## Negative-mode LC-MS metabolites in serum of control male Sprague-Dawley rats

Serum was taken from untreated male Sprague-Dawley rats that served as controls in a migraine model study. It was profiled by untargeted reversed-phase LC-MS in negative ionization mode, which favours acids, sulfates and other anions.

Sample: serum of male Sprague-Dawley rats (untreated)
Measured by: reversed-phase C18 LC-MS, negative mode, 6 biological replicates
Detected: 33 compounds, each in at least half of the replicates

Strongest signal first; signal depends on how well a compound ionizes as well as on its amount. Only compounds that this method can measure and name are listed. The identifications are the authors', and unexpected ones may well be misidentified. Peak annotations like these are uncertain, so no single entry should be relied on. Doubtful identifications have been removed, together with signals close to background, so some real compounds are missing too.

3-Hydroxybutyric acid
Pyruvic acid
Uric acid
Indoxyl sulfate
Citric acid
Hippuric acid
3-Hydroxyvaleric acid
Allantoin
4-Ethylphenyl sulfate
2-Oxoglutaric acid
Phenylacetylglycine
Docosapentaenoic acid
p-Cresol glucuronide
4-Hydroxyphenyllactic acid
Caprylic acid
S1P
Capric acid
3-Hydroxydecanoic acid
Indoleacrylic acid
Equol 4'-O-glucuronide
2-Methylbutyric acid
Acetylglycine
gamma-Glu-Gln
Kynurenine
3-(3-Hydroxyphenyl)propionic acid sulfate
Indolelactic acid
LPA 16:0
Catechol sulfate
LPE 22:4
LPI 16:0
Hexanoylglycine
9,10-DiHOME
LPE 16:0

The ketone body 3-hydroxybutyric acid, pyruvic acid and uric acid lead the list, with allantoin, the product of uric acid breakdown by rodent uricase, further down. Several compounds made by gut bacteria from dietary aromatics and then conjugated by the host are detected, including indoxyl sulfate, hippuric acid, 4-ethylphenyl sulfate, phenylacetylglycine and p-cresol glucuronide.